Metabolites identified in silkworm (Bombyx mori) larval Malpighian tubules, positive-mode LC-MS

Insect Malpighian tubules act like kidneys: they secrete primary urine from the haemolymph and help excrete waste and dietary compounds. Tubules were dissected from larvae of a domesticated silkworm strain fed either mulberry leaves or an artificial diet containing mulberry leaf powder, soybean meal and corn flour. Untargeted reverse-phase liquid chromatography–mass spectrometry in positive ion mode was used, and the names reported across both diets are listed together.

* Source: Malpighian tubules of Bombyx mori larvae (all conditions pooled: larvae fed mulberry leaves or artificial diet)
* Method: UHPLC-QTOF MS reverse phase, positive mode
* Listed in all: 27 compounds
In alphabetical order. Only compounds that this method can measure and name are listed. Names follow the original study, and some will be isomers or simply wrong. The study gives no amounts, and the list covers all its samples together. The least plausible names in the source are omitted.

* 2-Methylbutyrylcarnitine
* AMP
* CAR 2:0
* CAR 4:0
* FAD
* FMN
* GDP
* Glutamic acid
* Isoleucine
* LPC 16:0
* LPC 16:1
* LPC 18:1
* LPC 18:2
* LPE 16:0
* LPE 16:1
* LPE 18:0
* LPE 18:2
* LPE 18:3
* Nicotinamide
* Nicotinic acid
* Pantothenic acid
* Proline
* Riboflavin
* UDP-N-acetylgalactosamine
* UMP
* Uracil
* Xanthine

Riboflavin and its cofactor forms FMN and FAD are all identified; insect Malpighian tubules are known to store and handle riboflavin. Short-chain acylcarnitines and a series of lysophosphatidylcholines and lysophosphatidylethanolamines are also reported, alongside the purine waste intermediate xanthine.